# Targeted metabolite panel of fasting blood plasma from healthy adults (Homo sapiens)

Blood was drawn after an overnight fast into potassium-EDTA tubes from healthy adults with no history of SARS-CoV-2 infection, recruited among hospital and laboratory staff. Plasma metabolites were measured with a targeted UPLC-MS/MS panel in multiple reaction monitoring mode, with each compound quantified against a calibration curve of its own standard. These donors were the healthy reference group in a study of COVID-19 convalescents.

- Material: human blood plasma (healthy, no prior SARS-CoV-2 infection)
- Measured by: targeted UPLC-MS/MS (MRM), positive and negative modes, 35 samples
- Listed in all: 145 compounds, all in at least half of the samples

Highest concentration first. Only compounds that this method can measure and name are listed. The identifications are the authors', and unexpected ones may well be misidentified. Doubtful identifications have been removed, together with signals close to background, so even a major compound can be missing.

- Glucose
- Lactic acid
- Palmitic acid
- Alanine
- Linoleic acid
- Glutamic acid
- Glycine
- Oleic acid
- Lysine
- Proline
- Valine
- Leucine
- Ornithine
- Serine
- Cystine
- CAR 2:0
- Aconitic acid
- 3-Hydroxybutyric acid
- Histidine
- Tryptophan
- Arginine
- Threonine
- Tyrosine
- Phenylalanine
- Isoleucine
- Carnitine
- Arachidonic acid
- 2-Hydroxybutyric acid
- Creatine
- Methionine
- Glutamine
- Citrulline
- Palmitoleic acid
- 2-Aminobutyric acid
- Hydroxypropionic acid
- Xylose
- alpha-Linolenic acid
- Glycolic acid
- Caprylic acid
- Docosahexaenoic acid
- 3-Methyl-2-oxobutanoic acid
- Myristic acid
- Malic acid
- 2-Hydroxy-3-methylbutyric acid
- Succinic acid
- Glyceric acid
- Dimethylglycine
- Ribonic acid
- Erythronic acid
- S-Methylcysteine
- Acetylglycine
- 5-Aminolevulinic acid
- gamma-Linolenic acid
- Linoelaidic acid
- Acetic acid
- Docosapentaenoic acid
- Guanidoacetic acid
- EPA
- Dihomo-gamma-linolenic acid
- Benzoic acid
- Isovaleric acid
- Aspartic acid
- Pipecolic acid
- Maltose
- Glycochenodeoxycholic acid
- Gluconolactone
- AMP
- 2-Hydroxyisobutyric acid
- Capric acid
- Asparagine
- Phenylacetic acid
- Pentadecanoic acid
- CAR 3:0
- Lauric acid
- N-Acetylserine
- Caproic acid
- Adrenic acid
- 2-Methylbutyric acid
- Kynurenine
- Rhamnose
- Heptadecanoic acid
- Fumaric acid
- Glucose 6-phosphate
- Fructose 6-phosphate
- Indole-3-acetic acid
- N-Acetylalanine
- Phenylacetylglutamine
- 3-Hydroxyisovaleric acid
- 4-Hydroxyphenylpyruvic acid
- Indole-3-propionic acid
- GMP
- N-Acetylneuraminic acid
- 2-Aminoadipic acid
- Hippuric acid
- 5-Dodecenoic acid
- 5-Hydroxylysine
- N-Acetylglucosamine
- Chenodeoxycholic acid
- FA 17:1
- Myristoleic acid
- Isobutyric acid
- CAR 18:1
- CAR 18:2
- Heptanoic acid
- Citramalic acid
- Azelaic acid
- Xylulose
- 4-Hydroxyphenylacetic acid
- N-Acetylaspartic acid
- CAR 10:0
- Glycoursodeoxycholic acid
- Fructose
- Adipic acid
- Propionic acid
- Glucaric acid
- Phenyllactic acid
- CAR 16:0
- Nonanoic acid
- Glycocholic acid
- CAR 4:0
- Nicotinic acid
- Pimelic acid
- CAR 8:0
- Isoursodeoxycholic acid
- Gly-Pro
- CAR 12:0
- Taurochenodeoxycholic acid
- Malonic acid
- Suberic acid
- CAR 4:0;Me
- CAR DC5:0
- Glycodeoxycholic acid
- Methylsuccinic acid
- 2-Hydroxyphenylacetic acid
- CAR DC3:0
- 2-Furoic acid
- Cholic acid
- 3-(3-Hydroxyphenyl)-3-hydroxypropanoic acid
- N-Acetylglutamine
- Carnosine
- CAR 14:0
- Butyric acid
- Anserine
- 4-Hydroxybenzoic acid
- CAR 6:0

Glucose and lactate lead the list, followed by long-chain free fatty acids such as palmitic, linoleic and oleic acid and by amino acids such as alanine, glutamic acid and glycine. Acetylcarnitine ranks above free carnitine. Because the assay is targeted, only compounds included in the panel can appear.